# Neoglucobrassicin

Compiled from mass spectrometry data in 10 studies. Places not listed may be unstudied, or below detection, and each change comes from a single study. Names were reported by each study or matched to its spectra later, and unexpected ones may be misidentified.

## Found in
- leaf (Arabidopsis thaliana): 2 studies
- root (Arabidopsis thaliana): 1 study
- leaf (Arabidopsis thaliana with Botrytis cinerea): 1 study
- whole plant (Arabidopsis thaliana): 1 study
- seedling (Arabidopsis thaliana): 1 study
- rosette (Arabidopsis thaliana): 1 study
- flower (Arabidopsis thaliana): 1 study
- leaf (Arabidopsis thaliana with Pseudomonas syringae): 1 study
- leaf (Brassica oleracea with Xanthomonas campestris): 1 study
- root (Brassica rapa): 1 study
- fermented vegetable (microbial community with Brassica napus with Allium chrysanthum): 1 study

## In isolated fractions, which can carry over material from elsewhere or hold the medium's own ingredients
- root exudates (Brassica rapa): 1 study

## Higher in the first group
- high light vs control light, 48 h — leaf rosettes of soil-grown Arabidopsis thaliana Columbia plants — 3x (n=3)

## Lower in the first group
- fermentation day 5 vs day 0 — Huang Suan fermented vegetable made from young rapeseed pods and Allium chrysanthum — 58x (n=3)
- fermentation day 10 vs day 0 — Huang Suan fermented vegetable made from young rapeseed pods and Allium chrysanthum — 120x (n=3)
- fermentation day 15 vs day 0 — Huang Suan fermented vegetable made from young rapeseed pods and Allium chrysanthum — 69x (n=3)
- fermentation day 20 vs day 0 — Huang Suan fermented vegetable made from young rapeseed pods and Allium chrysanthum — 16x (n=3)
- P. syringae DC3000 vs mock (72 h), wild type Col-0 — leaves of 5-week-old Arabidopsis thaliana plants (Col-0 background) — 2.3x (n=4)
- P. syringae DC3000 vs mock (72 h), med18 mutant — leaves of 5-week-old Arabidopsis thaliana plants (Col-0 background) — 2.3x (n=4)
- med18 mutant vs wild type, both 72 h after P. syringae infection — leaves of 5-week-old Arabidopsis thaliana plants (Col-0 background) — 2.2x (n=4)
- cdk8 mutant vs wild type, both 72 h after P. syringae infection — leaves of 5-week-old Arabidopsis thaliana plants (Col-0 background) — 1.9x (n=4)